**Stool metabolites of unexercised male mice by positive-ion LC-MS**

Stool was collected from male mice housed without an exercise programme. They served as controls in work on how exercise modifies the gut microbiota and its colonization resistance against methicillin-resistant Staphylococcus aureus. Metabolites were profiled by untargeted reverse-phase LC-MS/MS in positive ion mode.

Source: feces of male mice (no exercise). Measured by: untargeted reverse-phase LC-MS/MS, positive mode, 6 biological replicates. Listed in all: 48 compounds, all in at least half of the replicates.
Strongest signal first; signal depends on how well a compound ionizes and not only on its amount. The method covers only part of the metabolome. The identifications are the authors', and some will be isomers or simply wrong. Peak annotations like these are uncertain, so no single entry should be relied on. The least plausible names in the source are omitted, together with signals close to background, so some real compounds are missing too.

LPE 16:0; 12-Ketodeoxycholic acid; Proline; SPB 16:0;O2; Hypoxanthine; Pantothenic acid; Isoleucine; Choline; Palmitoylethanolamide; 9-OxoODE; Thymine; Pipecolic acid; Phytosphingosine; LPC 22:6; Guanine; LPE 17:0; Uracil; LPC 20:4.
Carnitine; N-Acetyllysine; Urocanic acid; N-Acetylalanine; Daidzein; N-Acetylmuramic acid; Cytosine; LPE 20:4; Genistein; Creatine; Gly-Pro; Biliverdin; 1-Methylguanine; 4-Guanidinobutanoic acid; Dimethylglycine; 1-Methyladenine; Uric acid; Putrescine.
Dihydrouracil; 5-Hydroxytryptophan; Nicotinuric acid; Serine; 1-Methylhistamine; N-Acetylphenylalanine; N-Acetylcadaverine; Tryptophan; Inosine; 3-Hydroxyphenylacetic acid; 3-Methylindole; Kynurenic acid.

The upper ranks are dominated by LPE 16:0, 12-ketodeoxycholic acid, a sphingoid base, proline, hypoxanthine and pantothenic acid, consistent with a mixture of host, microbial and dietary material. The dietary isoflavones daidzein and genistein are present. N-acetylmuramic acid, derived from bacterial peptidoglycan, is also detected.